Polyphyllin VII

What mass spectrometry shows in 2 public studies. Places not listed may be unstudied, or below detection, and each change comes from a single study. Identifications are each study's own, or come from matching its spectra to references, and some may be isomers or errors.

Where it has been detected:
rhizome (Paris fargesii)	1 study
rhizome (Paris polyphylla)	1 study
rhizome (Paris polyphylla var. yunnanensis)	1 study